**Metabolites in fasting blood plasma from a human multiple sclerosis cohort [1-288 of 864]**

Fasting lithium-heparin plasma was collected from women and men with multiple sclerosis enrolled in a diet-focused cohort. The plasma was profiled by untargeted liquid chromatography–mass spectrometry. The study asked whether gut-microbe-derived metabolites, especially tryptophan-derived indoles, relate to disease severity.

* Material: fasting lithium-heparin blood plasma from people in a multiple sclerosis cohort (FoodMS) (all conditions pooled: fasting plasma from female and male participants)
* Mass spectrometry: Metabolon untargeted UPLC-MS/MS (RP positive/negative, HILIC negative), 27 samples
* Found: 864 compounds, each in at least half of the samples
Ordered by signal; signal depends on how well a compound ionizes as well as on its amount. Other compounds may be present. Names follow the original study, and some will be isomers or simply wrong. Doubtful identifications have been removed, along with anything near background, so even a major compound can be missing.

Rank	Name	Detected in
1	Oleic acid or Vaccenic acid	27/27
2	Palmitic acid	27/27
3	Linoleic acid	27/27
4	Lactic acid	27/27
5	Stearic acid	27/27
6	Threonic acid	27/27
7	Proline	27/27
8	Glucose	27/27
9	Valine	27/27
10	SM 18:1;O2/24:1 or SM 18:2;O2/24:0 (tentative)	27/27
11	PC 16:0_18:2	27/27
12	Leucine	27/27
13	Carnitine	27/27
14	PC 18:0_18:2 (tentative)	27/27
15	PC 16:0_18:1	27/27
16	Creatinine	27/27
17	Isoleucine	27/27
18	Alanine	27/27
19	Betaine	27/27
20	Palmitoleic acid	27/27
21	PC 16:0_20:4	27/27
22	Phenylalanine	27/27
23	Lysine	27/27
24	SM 34:1;O2	27/27
25	LPC 16:0	27/27
26	PC 18:0_20:4	27/27
27	Arginine	27/27
28	SM 18:1;O2/22:0 (tentative)	27/27
29	Tryptophan	27/27
30	PC 16:0_20:3 (tentative)	27/27
31	Creatine	27/27
32	Myristic acid	27/27
33	Arachidonic acid	27/27
34	Threonine	27/27
35	alpha-Tocopherol	27/27
36	PC 18:0_18:1	27/27
37	PC 16:0_22:6	27/27
38	Choline	27/27
39	SM 18:1;O2/24:0	27/27
40	SM 42:3;O2 (tentative)	27/27
41	Urea	27/27
42	Erythronic acid (tentative)	27/27
43	SM 18:1;O2/22:1 or SM 18:2;O2/22:0 or SM 16:1;O2/24:1 (tentative)	27/27
44	Serine	27/27
45	LPC 18:2	27/27
46	p-Cresol sulfate	27/27
47	Ornithine	27/27
48	Methionine	27/27
49	SM 18:1;O2/23:0 (tentative)	27/27
50	Uric acid	27/27
51	SM 41:2;O2 (tentative)	27/27
52	LPC 18:0	27/27
53	Docosahexaenoic acid	27/27
54	SM 38:1;O2 (tentative)	27/27
55	CAR 2:0	27/27
56	2-Hydroxybutyric acid or 2-Hydroxyisobutyric acid	27/27
57	LPC 18:1	27/27
58	FA 18:3	27/27
59	Sulfate (tentative)	27/27
60	Citrulline	27/27
61	Stachydrine	27/27
62	Tyrosine	27/27
63	1,5-Anhydroglucitol	27/27
64	Citric acid	27/27
65	Cholesterol	27/27
66	PC 18:2_18:2	27/27
67	SM 18:2;O2/16:0 or SM 18:1;O2/16:1 (tentative)	27/27
68	2-Aminobutyric acid	27/27
69	Glycine	27/27
70	SM 39:1;O2 (tentative)	27/27
71	Linoleamide	27/27
72	Glyceric acid	27/27
73	Glutamic acid	27/27
74	PC 18:0_22:6	27/27
75	SM 18:1;O2/14:0 or SM 16:1;O2/16:0 (tentative)	27/27
76	Ketoleucine	27/27
77	FA 20:3	27/27
78	2-Hydroxypalmitic acid	27/27
79	SM 18:1;O2/18:0	27/27
80	Cystine	27/27
81	FA 20:1	27/27
82	Heptadecanoic acid	27/27
83	2-Oxoglutaric acid	27/27
84	Lauric acid	27/27
85	Oxalic acid	27/27
86	SM 33:1;O2 (tentative)	27/27
87	Glycerophosphocholine	27/27
88	SM 18:0;O2/16:0 (tentative)	27/27
89	LPC 20:4 (tentative)	27/27
90	3-Hydroxybutyric acid	27/27
91	PI 18:0_20:4	27/27
92	3-Methyl-2-oxovaleric acid	27/27
93	FA 14:1	26/27
94	FA 22:5	27/27
95	Dehydroepiandrosterone sulfate	27/27
96	Pentadecanoic acid	27/27
97	PC 18:2_20:4 (tentative)	27/27
98	Succinic acid	27/27
99	FA 17:1	27/27
100	Histidine	27/27
101	PE P-18:0/20:4 (tentative)	27/27
102	Phenol sulfate	27/27
103	PC P-16:0/18:2 (tentative)	27/27
104	Hydroxyproline	27/27
105	PC 16:0_16:1 (tentative)	27/27
106	Bilirubin	27/27
107	Taurine	27/27
108	Hippuric acid	27/27
109	FA 20:2	27/27
110	5-Aminovaleric acid betaine	27/27
111	Gluconic acid	27/27
112	SM 18:1;O2/18:1 or SM 18:2;O2/18:0	27/27
113	Pyroglutamic acid	27/27
114	Dimethylglycine	27/27
115	LPC 16:0 (tentative)	27/27
116	PC 16:0_16:0	27/27
117	Glutamine	27/27
118	Quinic acid	27/27
119	SM 35:1;O2	27/27
120	2,3-Dihydroxybutyric acid	27/27
121	PE 18:0_20:4	27/27
122	myo-Inositol	27/27
123	Deoxycarnitine	27/27
124	CMPF	27/27
125	EPA	27/27
126	Indoxyl sulfate	27/27
127	Hypaphorine	27/27
128	MG 18:2	27/27
129	N6-Methyllysine	27/27
130	Pipecolic acid	27/27
131	2-Piperidone	27/27
132	Arachidic acid	27/27
133	MG 18:1	27/27
134	Arabonic acid or Xylonic acid	27/27
135	N,N,N-Trimethyl-alanylproline betaine	27/27
136	PC P-16:0/18:1 (tentative)	27/27
137	SM 37:1;O2 (tentative)	27/27
138	Androstenediol disulfate	27/27
139	Glucuronic acid	27/27
140	Trimethylamine N-oxide	27/27
141	Theobromine	27/27
142	2-Hydroxystearic acid	27/27
143	Palmitamide	27/27
144	PE 18:0_18:2 (tentative)	27/27
145	SM 38:2;O2 (tentative)	27/27
146	FA 22:4	27/27
147	FA 19:1	27/27
148	PC P-16:0/20:4 (tentative)	27/27
149	Trigonelline	27/27
150	3-Methyl-2-oxobutanoic acid	27/27
151	PE P-18:0/18:2 (tentative)	27/27
152	PC 18:1_22:6 (tentative)	27/27
153	Uridine	27/27
154	MG 16:0	27/27
155	Mannose	27/27
156	Pyruvic acid	27/27
157	Phenylacetylglutamine	27/27
158	Retinol	27/27
159	Malic acid	27/27
160	Mannonic acid (tentative)	27/27
161	PC 16:0_18:0	27/27
162	Fructose	27/27
163	LPI 18:0	27/27
164	2-Hydroxy-3-methylbutyric acid	27/27
165	PI 18:0_18:2	27/27
166	LPI 20:4 (tentative)	27/27
167	SM 18:2;O2/23:1 (tentative)	27/27
168	2-O-Methylascorbic acid	27/27
169	Ribonic acid	27/27
170	Lyxonic acid	27/27
171	Ascorbic acid 2-sulfate	27/27
172	Glycerol	27/27
173	Phytanic acid	27/27
174	N-Acetylserine	27/27
175	Pregnenediol disulfate (tentative)	27/27
176	N,N-Dimethylalanine	27/27
177	Catechol sulfate	27/27
178	Capric acid	27/27
179	LPC 16:1 (tentative)	27/27
180	CAR 3:0	27/27
181	PC P-16:0/16:0 (tentative)	27/27
182	Androsterone sulfate	27/27
183	Stearamide	27/27
184	SM 18:2;O2/24:2 (tentative)	27/27
185	SM 36:0;O2 (tentative)	27/27
186	SM 39:2;O2 (tentative)	27/27
187	N-Methylproline	27/27
188	gamma-Tocopherol or beta-Tocopherol	27/27
189	3-Hydroxyoleic acid (tentative)	26/27
190	Malonic acid	27/27
191	Homoarginine	27/27
192	N-Acetylalanine	27/27
193	PE P-16:0/20:4 (tentative)	27/27
194	Gulonic acid (tentative)	26/27
195	Acetylglycine	27/27
196	3-Hydroxyisobutyric acid	26/27
197	2-Hydroxyphytanic acid (tentative)	27/27
198	N6,N6-Dimethyllysine	27/27
199	SM 40:3;O2 (tentative)	27/27
200	5-Acetylamino-6-amino-3-methyluracil	27/27
201	N6,N6,N6-Trimethyllysine	27/27
202	HexCer 18:1;O2/16:0	27/27
203	Aconitic acid	27/27
204	3-Aminoisobutyric acid	27/27
205	Phosphate	27/27
206	Mannitol or Sorbitol	27/27
207	beta-Alanine	27/27
208	CAR 18:1	27/27
209	Fructoselysine	27/27
210	Hydroxy-CMPF (tentative)	27/27
211	Indolelactic acid	27/27
212	SM 18:0;O2/22:0 (tentative)	27/27
213	PC 14:0_20:4 (tentative)	27/27
214	Xanthine	27/27
215	Caffeine	27/27
216	Cer 18:1;O2/16:0	27/27
217	Carotene diol	27/27
218	SM 43:1;O2 (tentative)	27/27
219	FA 22:1	27/27
220	LacCer 18:1;O2/16:0	27/27
221	Thioproline	27/27
222	4-Methylcatechol sulfate	27/27
223	PC 14:0_16:0	27/27
224	4-Hydroxyphenyllactic acid	27/27
225	FA 11:1	27/27
226	CAR 8:0	27/27
227	PE 16:0_20:4 (tentative)	27/27
228	SM 32:2;O2 (tentative)	27/27
229	CAR 4:0	27/27
230	Cer 18:2;O2/24:1 (tentative)	27/27
231	FA 14:2 (tentative)	27/27
232	Pro-Hyp	27/27
233	Octadecenedioic acid	27/27
234	LPE 18:2 (tentative)	27/27
235	Linoleoylcholine (tentative)	27/27
236	CAR 10:1	27/27
237	PI 18:0_18:1 (tentative)	27/27
238	3,4-Dihydroxybutyric acid	27/27
239	DG 18:1_18:2	27/27
240	Pregnenediol sulfate (tentative)	27/27
241	SM 38:0;O2 (tentative)	27/27
242	Ethylmalonic acid	27/27
243	FA 12:1	27/27
244	PE 18:0_18:1	27/27
245	Theophylline	27/27
246	LPI 18:1	27/27
247	FA 12:1 (tentative)	27/27
248	2,6-Dihydroxybenzoic acid	27/27
249	LPI 18:2 (tentative)	27/27
250	S-Methylcysteine sulfoxide	27/27
251	Bilirubin (tentative)	27/27
252	Deoxycholic acid	24/27
253	CAR 16:0	27/27
254	Palmitoylcholine	27/27
255	FA 16:2	27/27
256	Chenodeoxycholic acid	26/27
257	N1-Methyl-2-pyridone-5-carboxamide	27/27
258	beta-Cryptoxanthin	27/27
259	PI 16:0_18:1 (tentative)	27/27
260	Nonadecanoic acid	27/27
261	3-Hydroxy-3-methylglutaric acid	27/27
262	N-Acetylaspartic acid	27/27
263	LPE 18:0	27/27
264	CAR 14:1 (tentative)	27/27
265	Epiandrosterone sulfate	27/27
266	Pseudouridine	27/27
267	CAR 10:0	27/27
268	PE 16:0_18:1	27/27
269	LPE 20:4 (tentative)	27/27
270	Caprylic acid	27/27
271	Piperine	26/27
272	Guanidoacetic acid	27/27
273	Imidazolelactic acid	27/27
274	SM 18:2;O2/18:1 (tentative)	27/27
275	Allantoin	27/27
276	PI 16:0_20:4 (tentative)	27/27
277	LPC P-16:0 (tentative)	27/27
278	Isovaleric acid	27/27
279	Glycochenodeoxycholic acid	27/27
280	Glycocholenic acid sulfate (tentative)	27/27
281	FA 10:1 (tentative)	27/27
282	LPI 16:0 (tentative)	27/27
283	PE P-18:0/18:1	27/27
284	Cysteine	27/27
285	Ergothioneine	27/27
286	Aspartic acid	27/27
287	LacCer 18:1;O2/24:1 (tentative)	27/27
288	CAR 12:0	27/27

Long-chain free fatty acids (oleic/vaccenic, palmitic, linoleic, stearic), lactate, glucose and the branched-chain amino acids lead the list, followed by phosphatidylcholines and sphingomyelins. Several microbially derived compounds also appear further down, among them p-cresol sulfate, indoxyl sulfate, indole-3-propionic acid and indole-3-carboxylic acid.